## TG 18:1_18:2_18:3

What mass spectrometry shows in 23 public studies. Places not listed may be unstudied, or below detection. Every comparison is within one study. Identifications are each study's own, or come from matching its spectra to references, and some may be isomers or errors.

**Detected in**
• liver (Mus musculus)  5 studies
• blood plasma (Homo sapiens)  4 studies
• seed (Coffea arabica)  1 study
• breast milk (Homo sapiens)  1 study
• blood serum (Homo sapiens)  1 study
• skin wound (Mus musculus)  1 study
• blood plasma (Mus musculus)  1 study
• skin (Mus musculus)  1 study
• milk (Mus musculus)  1 study
• kidney (Mus musculus)  1 study
• backfat (Sus scrofa)  1 study
• liver (Sus scrofa)  1 study
• larva (Tenebrio molitor)  1 study
• larva (Thitarodes xiaojinensis)  1 study
• larva (Thitarodes xiaojinensis with Ophiocordyceps sinensis)  1 study
• berry (Vitis vinifera)  1 study

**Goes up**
• backfat of finishing pigs | 30% DDGS diet vs control diet | 1.7× (n=6)
• interscapular brown adipose tissue of mice | high-MUFA diet vs low-fat diet, both at room temperature | 1.7× (n=5)
• interscapular brown adipose tissue of mice | high-MUFA diet vs low-fat diet, both under cold exposure with calorie restriction | 3.2× (n=5)
• liver of mice | methionine-choline deficient diet vs control diet | 6.7× (n=6)